**Serum metabolites of ethanol-fed mice given mung bean extract versus vehicle (LC-MS, negative ion mode)**

All mice were fed a 5% ethanol liquid diet in a modified NIAAA model of alcoholic liver injury. One group was gavaged with an ethanol extract of mung bean (Vigna radiata) and the other with phosphate-buffered saline. The extract's main constituents include the flavone C-glycosides vitexin and isovitexin, catechin, trigonelline and caffeic acid. Serum was profiled by untargeted reverse-phase UPLC-QTOF mass spectrometry in negative ion mode.

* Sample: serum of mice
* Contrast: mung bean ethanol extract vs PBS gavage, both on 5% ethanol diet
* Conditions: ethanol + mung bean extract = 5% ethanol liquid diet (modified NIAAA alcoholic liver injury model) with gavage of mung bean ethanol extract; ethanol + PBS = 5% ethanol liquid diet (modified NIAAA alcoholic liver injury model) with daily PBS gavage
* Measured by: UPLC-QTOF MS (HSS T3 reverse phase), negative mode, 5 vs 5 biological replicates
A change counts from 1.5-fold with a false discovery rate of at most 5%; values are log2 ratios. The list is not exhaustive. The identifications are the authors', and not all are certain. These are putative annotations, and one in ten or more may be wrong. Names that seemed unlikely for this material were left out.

Of 60 compounds compared, none was higher and 2 lower in “ethanol + mung bean extract” than in “ethanol + PBS”.

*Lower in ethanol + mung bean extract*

| molecule | log2 ratio | consistent replicates |
| --- | --- | --- |
| Ethyl sulfate | -3.7 | 5/5 |
| Ethyl glucuronide | -2.4 | 5/5 |

The clear differences are lower ethyl sulfate and ethyl glucuronide, both direct conjugates of ethanol. These compounds track how much ethanol was consumed and how recently. The difference may therefore reflect intake, absorption or clearance of ethanol rather than protection of the liver.